## Feruloyl glucoside

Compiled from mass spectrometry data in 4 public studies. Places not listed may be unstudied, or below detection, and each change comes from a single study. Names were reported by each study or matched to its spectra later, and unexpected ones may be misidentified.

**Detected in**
needle (Pinus nigra) | 1 study
phloem (Populus tremula) | 1 study
cambium (Populus tremula) | 1 study
expanding xylem (Populus tremula) | 1 study
xylem fibers (Populus tremula) | 1 study
xylem ray cells (Populus tremula) | 1 study
berry (Ribes nigrum) | 1 study
shoot (Secale cereale) | 1 study

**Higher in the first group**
24 °C vs 18 °C, both under natural long day — ripe berries of blackcurrant (Ribes nigrum cv. Narve Viking) — 2.2× (n=4)

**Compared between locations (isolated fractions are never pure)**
mature xylem vs expanding xylem — Populus tremula — 10× lower (n=5)
phloem vs cambium — Populus tremula — 2.3× higher (n=5)